# Ile-Glu

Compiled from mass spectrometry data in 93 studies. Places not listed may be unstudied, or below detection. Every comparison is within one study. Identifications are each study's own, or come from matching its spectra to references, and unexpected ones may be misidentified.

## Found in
- feces (Mus musculus) | 11 studies
- feces (Homo sapiens) | 8 studies
- colon contents (Mus musculus) | 6 studies
- rumen fluid (Bos taurus) | 3 studies
- saliva (Homo sapiens) | 2 studies
- cultured cells (Klebsiella pneumoniae) | 2 studies
- tumor-associated macrophages (Mus musculus) | 2 studies
- liver (Mus musculus) | 2 studies
- intestinal contents (Acrossocheilus fasciatus) | 1 study
- salivary gland (Aedes aegypti) | 1 study
- cultured cells (Alexandrium pacificum) | 1 study
- leaf (Arabidopsis thaliana) | 1 study
- leaf (Arabidopsis thaliana with Pseudomonas syringae) | 1 study
- fruiting body (Auricularia heimuer) | 1 study
- coelomic fluid (Azumapecten farreri) | 1 study
- cultured cells (Bacillus siamensis) | 1 study
- midgut (Bombyx mori) | 1 study
- jejunum (Bos grunniens) | 1 study
- jejunum (Bos grunniens with Escherichia coli) | 1 study
- jejunum (Bos grunniens with Escherichia coli with Pediococcus pentosaceus) | 1 study
- leaf (Bougainvillea spectabilis) | 1 study
- pistil (Clematis) | 1 study
- intestine (Ctenopharyngodon idella) | 1 study
- hindgut (Cyprinus carpio) | 1 study
- hindgut (Cyprinus carpio with Aeromonas hydrophila) | 1 study
- head (Drosophila melanogaster) | 1 study
- gut (Eisenia fetida) | 1 study
- lung (Gallus gallus) | 1 study
- lung (Gallus gallus with Avian orthoavulavirus 1) | 1 study
- cecal contents (Gallus gallus) | 1 study
- cecum (Gallus gallus) | 1 study
- jejunal contents (Gallus gallus) | 1 study
- urine (Homo sapiens) | 1 study
- blood plasma (Homo sapiens) | 1 study
- skin fibroblasts (Homo sapiens) | 1 study
- colon (Macaca fascicularis) | 1 study
- flower bud (Malus domestica) | 1 study
- intestinal contents (Micropterus salmoides) | 1 study
- blood serum (Mus musculus) | 1 study
- feces (Mus musculus with Romboutsia ilealis) | 1 study
- heart (Mus musculus) | 1 study
- cecal contents (Mus musculus) | 1 study
- feces (Mus musculus with Saccharomyces boulardii) | 1 study
- intestinal contents (Mus musculus) | 1 study
- colon (Mus musculus) | 1 study
- colorectal tumor (Mus musculus) | 1 study
- rumen fluid (Ovis aries) | 1 study
- hemolymph (Plagiodera versicolora) | 1 study
- leaf (Populus deltoides) | 1 study
- phloem (Populus deltoides) | 1 study
- cultured cells (Proteus mirabilis) | 1 study
- cecal contents (Rattus norvegicus) | 1 study
- feces (Rattus norvegicus) | 1 study
- feces (Rhinolophus ferrumequinum) | 1 study
- shoot (Secale cereale) | 1 study
- liver (Silurus meridionalis) | 1 study
- intestinal contents (Siniperca chuatsi) | 1 study
- tuber (Solanum tuberosum) | 1 study
- cultured cells (Staphylococcus aureus) | 1 study
- biceps femoris muscle (Sus scrofa) | 1 study
- endometrium (Sus scrofa) | 1 study
- colon contents (Sus scrofa) | 1 study
- feces (Trachemys scripta elegans) | 1 study
- mycelium (Verticillium dahliae) | 1 study
- facial skin (microbial community with Mus musculus) | 1 study
- rhizosphere soil (microbial community with Zea mays) | 1 study
- fermented vegetable (microbial community with Brassica napus with Allium chrysanthum) | 1 study

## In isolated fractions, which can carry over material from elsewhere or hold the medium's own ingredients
- cell suspension culture, soluble fraction (Arabidopsis thaliana) | 1 study
- cultured cells, culture medium (Enterococcus faecium) | 1 study
- Caco-2 cells, culture medium (Homo sapiens) | 1 study
- cultured cells, culture medium (Lacticaseibacillus rhamnosus) | 1 study
- cultured cells, culture medium (Pseudarthrobacter oxydans) | 1 study
- cultured cells, culture medium (Saccharomyces cerevisiae) | 1 study
- synthetic bacterial community culture, culture medium (microbial community) | 1 study

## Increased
- vancomycin vs none, both with DHA, in colonic contents of mice: 2.2x (n=6)
- Rosenbergiella nectarea mono-colonization vs germ-free, in hemolymph of third-instar Plagiodera versicolora larvae: 3.5x (n=3)
- high-fat diet vs control diet, in intestinal contents of largemouth bass (Micropterus salmoides): 2.1x (n=6)